Title: Root metabolites of PRR7-silenced hybrid aspen under prolonged mannitol versus water

This RNAi line of hybrid aspen (Populus tremula × P. tremuloides) has reduced expression of the clock genes PRR7a and PRR7b. Potted plants were brought step by step to 300 mM mannitol, which imposes osmotic stress equivalent to the salt treatment without its ionic component, or were given water. Roots were harvested at the end of the treatment and profiled by gas chromatography–mass spectrometry.

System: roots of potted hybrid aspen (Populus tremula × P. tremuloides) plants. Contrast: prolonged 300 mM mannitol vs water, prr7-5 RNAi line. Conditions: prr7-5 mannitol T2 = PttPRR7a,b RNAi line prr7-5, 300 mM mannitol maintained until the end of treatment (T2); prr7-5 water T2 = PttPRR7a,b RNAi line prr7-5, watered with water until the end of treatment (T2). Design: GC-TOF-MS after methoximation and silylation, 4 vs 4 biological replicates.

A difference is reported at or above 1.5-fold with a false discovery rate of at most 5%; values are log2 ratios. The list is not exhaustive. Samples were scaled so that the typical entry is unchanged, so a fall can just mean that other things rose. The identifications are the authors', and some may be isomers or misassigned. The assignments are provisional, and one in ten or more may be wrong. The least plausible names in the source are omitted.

Of 57 compounds compared, 4 were higher and 4 lower in “prr7-5 mannitol T2” than in “prr7-5 water T2”.

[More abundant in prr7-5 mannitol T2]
Mannitol	+5.1
Glutamine	+1.3
Pyroglutamic acid	+1.1
myo-Inositol	+0.8

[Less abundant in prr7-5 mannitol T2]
Tremulacin	-2.4
Alanine	-0.9
Serine	-0.7
Shikimic acid	-0.7

The large rise in mannitol reflects the applied osmoticum, which roots take up and which can also remain on root surfaces. Glutamine and myo-inositol are higher. Tremulacin, alanine, serine and shikimic acid are lower.